Culture-medium metabolites of Nlrp3-knockout mouse macrophages after LPS priming and ATP, versus unstimulated

Bone marrow-derived macrophages from mice lacking NLRP3 were primed with lipopolysaccharide (LPS) for 4 hours and then given extracellular ATP for 30 minutes, and were compared with unstimulated knockout cells. Without NLRP3, the ATP signal cannot assemble the NLRP3 inflammasome. LPS signalling and other responses to ATP remain intact. The conditioned medium was profiled by untargeted negative-mode LC-MS.

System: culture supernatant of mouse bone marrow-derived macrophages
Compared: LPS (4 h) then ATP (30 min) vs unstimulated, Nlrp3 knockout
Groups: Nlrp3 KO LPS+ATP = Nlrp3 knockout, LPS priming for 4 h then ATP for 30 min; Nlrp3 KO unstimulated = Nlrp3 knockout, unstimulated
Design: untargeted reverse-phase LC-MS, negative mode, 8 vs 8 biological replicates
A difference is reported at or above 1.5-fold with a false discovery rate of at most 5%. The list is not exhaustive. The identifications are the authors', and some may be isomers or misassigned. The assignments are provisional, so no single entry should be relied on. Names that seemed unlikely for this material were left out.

Of 42 compounds compared, 5 were higher and 4 lower in “Nlrp3 KO LPS+ATP” than in “Nlrp3 KO unstimulated”.

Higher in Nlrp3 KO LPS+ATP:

| Molecule | Fold | Replicates agreeing |
| --- | --- | --- |
| FA 20:4 | 6.8× | 8/8 |
| ADP | 3.9× | 8/8 |
| Docosahexaenoic acid | 2× | 8/8 |
| Itaconic acid | 1.8× | 8/8 |
| Adenine | 1.6× | 8/8 |

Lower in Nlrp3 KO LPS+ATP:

| Molecule | Fold | Replicates agreeing |
| --- | --- | --- |
| PG 16:0_18:1 | 6× | 8/8 |
| Pantothenic acid | 2.5× | 8/8 |
| Ketoleucine | 2.2× | 8/8 |
| Hypoxanthine | 1.8× | 8/8 |

Arachidonic acid, docosahexaenoic acid and itaconic acid increase even without NLRP3, so NLRP3 is not required for these shifts. ADP and adenine in the medium likely derive partly from the ATP added as a stimulus. A phosphatidylglycerol species falls sharply.